## Metabolite differences between phloem and cambium in aspen (Populus tremula) stems

Stems of mature aspen trees of a single clone were cryosectioned tangentially from the bark inward. The outer sections, labelled phloem, were compared with the cambium, the meristem that produces phloem outward and xylem inward. Metabolites were profiled by reversed-phase liquid chromatography-mass spectrometry in positive ion mode.

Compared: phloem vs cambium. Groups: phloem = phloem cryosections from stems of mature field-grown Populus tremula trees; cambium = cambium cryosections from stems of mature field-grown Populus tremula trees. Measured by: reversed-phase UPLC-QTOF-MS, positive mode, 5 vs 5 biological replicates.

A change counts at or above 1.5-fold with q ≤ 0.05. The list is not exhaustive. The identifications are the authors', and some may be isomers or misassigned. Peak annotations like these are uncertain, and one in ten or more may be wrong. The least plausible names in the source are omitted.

Of 48 compounds tested, 30 were higher and 5 lower in “phloem” than in “cambium”.

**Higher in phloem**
• 4'-O-Feruloyl-4-hydroxysalicin; 530-fold, q=2e-07
• 2'-O- or 6'-O-Feruloyl salicylic acid glucoside; 390-fold, q=1e-06
• G(8-O-4)G(8-O-4)S(8-O-4)S'; 330-fold, q=7e-07
• G(8-O-4)G(8-O-4)S(8-5)G; 290-fold, q=2e-06
• G(8-O-4)S(8-8)S(8-O-4)G; 270-fold, q=1e-06
• Salicylic acid salicyl-6-hydroxy-2-cyclohexen-on-oyl ester; 220-fold, q=3e-06
• Sinapoylsalicin; 110-fold, q=8e-07
• Feruloylsalicyloylsalicin or 5-Hydroxyconiferyltremuloidin; 93-fold, q=4e-06
• Coumaroyl galactosylglycerol; 73-fold, q=2e-05
• 4'-O-Feruloylsalicin; 64-fold, q=9e-06
• HCH-salicortin; 53-fold, q=3e-05
• Populoside; 51-fold, q=8e-06
• Hydroxybenzoic acid; 34-fold, q=9e-05
• Populoside B; 29-fold, q=1e-05
• 4'-O-Caffeoylsalicin; 22-fold, q=0.0003
• G(t8-O-4)G(8-5)G; 20-fold, q=9e-06
• Benzoyl glucose; 19-fold, q=8e-05
• G(t8-O-4)S(8-8)G; 16-fold, q=3e-05
• Tremulacin; 10-fold, q=0.0001
• Trichocarposide; 9.5-fold, q=0.0003
• threo-Guaiacylglycerol beta-coniferyl ether; 7.2-fold, q=0.0002
• Salicylic acid glucoside; 5.9-fold, q=0.0003
• Salicortin; 5.1-fold, q=0.001
• G(8-O-4)G; 4.9-fold, q=0.0006
• 5-Hydroxyconiferaldehyde arabinopyranosyl-(1-6)-glucopyranoside; 4.9-fold, q=0.005
• Salicyloylsalicin; 3.7-fold, q=0.003
• Methyl salicylate 2-O-glucoside; 3.6-fold, q=0.003
• G(t8-O-4)S(8-O-4)S; 2.8-fold, q=0.009
• MGDG 18:2_18:3; 2.5-fold, q=0.03
• Feruloyl glucoside; 2.3-fold, q=0.03

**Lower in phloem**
• Syringic acid glucoside; 6.1-fold, q=0.0003
• Vanillic acid glucoside; 5.3-fold, q=0.0008
• LPE 16:0; 3.9-fold, q=0.003
• LPE 18:2; 2.4-fold, q=0.02
• Phenylalanine; 2.1-fold, q=0.02

Many salicinoids and hydroxycinnamoyl salicin esters, such as feruloyl-hydroxysalicin, sinapoylsalicin, populoside, tremulacin and salicortin, are far higher in phloem, consistent with the bark being rich in these phenolic glycosides. Oligolignols are also higher, which may reflect lignified fibres in the phloem. Phenylalanine, syringic and vanillic acid glucosides and lysophospholipids are lower than in cambium. The phloem sections may include other bark tissues as well.